Metabolites identified in human feces by positive-mode untargeted LC-MS

Stool from adults with acute stroke, collected on arrival at the emergency department, and from healthy adults was extracted with methanol–water. The extracts were analysed by reverse-phase liquid chromatography–tandem mass spectrometry in positive ion mode. Metabolites were named by matching spectra against public and in-house databases. The list pools both groups, so it shows what stool contains rather than how stroke alters it.

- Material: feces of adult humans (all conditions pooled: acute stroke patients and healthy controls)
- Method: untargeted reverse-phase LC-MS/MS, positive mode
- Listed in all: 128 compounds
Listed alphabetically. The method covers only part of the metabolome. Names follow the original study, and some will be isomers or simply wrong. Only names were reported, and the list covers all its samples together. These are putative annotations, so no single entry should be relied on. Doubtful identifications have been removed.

12-Ketolithocholic acid; 3-Hydroxy-7,12-dioxocholanoic acid; 3-Ketocholanic acid; 4-Hydroxyproline; 5-Aminovaleric acid betaine; 7-Ketodeoxycholic acid; Adenine; Adenosine; Ala-Leu; Ala-Phe; Ala-Val; Alanine; Arg-Val; Aspartic acid; Bilirubin; Biotin; CAR 10:0; CAR 16:0; Carnitine; Cholic acid; Choline; Citrulline; Daidzein.
Deoxycarnitine; Equol; gamma-Glu-Glu; gamma-Glu-Leu; gamma-Glu-Phe; Gln-Ile; Glu-Ile; Glu-Val; Glutamic acid; Glutamine; Gly-Ile; Gly-Phe; Glycerophosphocholine; Guanosine; Hyp-Pro; Hypoxanthine; Ile-Ala; Ile-Arg; Ile-Asp; Ile-Glu; Ile-Ile; Ile-Leu; Imidazolepropionic acid.
Inosine; Isoleucine; Kynurenic acid; Leu-Gly; Leu-Ile; Leu-Leu; Leu-Pro; Leu-Trp; Leu-Val; Lithocholic acid; LPC 14:0; LPC 15:0; LPC 16:0; LPC 18:0; LPC 18:1; LPC 18:2; LPE 16:0; LPE 18:0; LPE 18:1; LPE 18:2; Lys-Ile; Lys-Leu; Lys-Pro.
Lysine; Methionine; Methylimidazoleacetic acid; MG 18:1; MG 18:2; N-Acetylmuramic acid; N6,N6,N6-Trimethyllysine; N6-Acetyllysine; Nicotinic acid; Oleoyl ethanolamide; Orotic acid; Palmitoylethanolamide; Pantothenic acid; Phe-Phe; Phe-Pro; Phe-Ser; Phe-Thr; Phe-Tyr; Phe-Val; Phenylalanine; Phosphate; Phytosphingosine; Pipecolic acid.
Pro-Arg; Pro-Pro; Pro-Val; Proline; Rumenic acid; Ser-Leu; Sphingosine; Stearoyl ethanolamide; Theophylline; Thiamine; Thr-Ile; Thr-Phe; Thr-Val; Thymine; Trp-Gly; Trp-Leu; Tryptophan; Tyr-Ile; Tyr-Leu; Tyr-Phe; Tyr-Pro; Tyr-Val; Uracil.
Urobilin; Urolithin A; Val-Asp; Val-Glu; Val-Gly; Val-Leu; Val-Phe; Val-Pro; Val-Thr; Val-Val; Valine; Xanthine; Xanthosine.

Short peptides make up a large part of the list, consistent with protein digestion in the gut lumen. Other entries are typical products of microbial metabolism: secondary bile acids such as lithocholic and 12-ketolithocholic acid, urobilin, imidazolepropionic acid, equol from soy isoflavones, and urolithin A from dietary ellagitannins. N-acetylmuramic acid, a component of bacterial cell walls, is also present. Identifications rest on database matching and should be treated as tentative.